N2,N5-Diacetylornithine

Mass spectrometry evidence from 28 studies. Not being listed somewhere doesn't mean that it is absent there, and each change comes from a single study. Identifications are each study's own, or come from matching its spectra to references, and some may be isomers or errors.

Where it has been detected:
* blood plasma (Homo sapiens) | 10 studies
* blood serum (Mus musculus) | 6 studies
* urine (Homo sapiens) | 3 studies
* blood serum (Homo sapiens) | 3 studies
* blood plasma (Mus musculus) | 2 studies
* liver (Mus musculus) | 2 studies
* feces (Homo sapiens) | 1 study
* fetal serum (Mus musculus) | 1 study
* cecal content (Rattus norvegicus) | 1 study
* blood serum (Rattus norvegicus) | 1 study
* blood serum (Sus scrofa) | 1 study
* heart (Sus scrofa) | 1 study

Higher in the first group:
* transplant recipients at acute GvHD onset vs healthy sibling donors [EDTA blood plasma of adults]: 2-fold (n=12)
* calorie restriction (fasted overnight) vs ad libitum feeding (not fasted) [blood serum of 87-week-old female C57BL/6J mice]: 1.7-fold (n=8)
* postnatal day 56 vs postnatal day 21, vehicle-treated [liver of C57BL/6 mice]: 3.5-fold (n=6)

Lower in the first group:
* high-fat high-sucrose diet vs low-fat low-sucrose diet [liver of C57BL/6 mice]: 2.5-fold (n=8)